**Serum metabolites in doxorubicin heart-failure rats treated with shengxian decoction**

Shengxian decoction is a traditional Chinese herbal formula built around Astragalus root and used for heart failure. Rats with heart failure induced by the cardiotoxic chemotherapy drug doxorubicin received a high dose of the decoction for four weeks. They were compared with untreated rats that had the same heart failure. Fasted serum was profiled by untargeted reverse-phase LC-MS in both ionization modes.

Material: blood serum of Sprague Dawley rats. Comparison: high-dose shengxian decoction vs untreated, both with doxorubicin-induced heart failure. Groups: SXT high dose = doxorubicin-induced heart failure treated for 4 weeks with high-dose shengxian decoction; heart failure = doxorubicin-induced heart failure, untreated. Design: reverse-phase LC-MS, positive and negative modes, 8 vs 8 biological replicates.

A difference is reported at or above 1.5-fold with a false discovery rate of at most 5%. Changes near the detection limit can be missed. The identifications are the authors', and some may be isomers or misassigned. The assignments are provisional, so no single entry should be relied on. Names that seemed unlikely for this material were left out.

Of 30 compounds tested, 6 were higher and 10 lower in “SXT high dose” than in “heart failure”.

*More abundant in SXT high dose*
- FA 20:2; 12x
- Tricosanoic acid; 4.5x
- Carnitine; 2.1x
- Tryptophan; 2.1x
- 2-Methylbutyrylcarnitine; 2.1x
- CAR 2:0; 1.8x

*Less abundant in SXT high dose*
- LPE 22:6; 3.8x
- CAR 18:0; 3.6x
- PC 16:0_20:4; 2.9x
- LPC 18:1; 2.7x
- LPC 18:2; 2.5x
- LPE 20:4; 2.2x
- EPA; 1.8x
- Citrulline; 1.7x
- LPE 18:2; 1.6x
- LPC 15:0; 1.5x

The shifts largely run opposite to those caused by doxorubicin. Carnitine, acetylcarnitine, 2-methylbutyrylcarnitine and tryptophan are higher with treatment, while polyunsaturated lysophospholipids such as LPE 22:6, LPC 18:2 and LPE 20:4 are lower. The decoction is a complex plant mixture, so some serum differences could come from absorbed herbal constituents and not from recovery.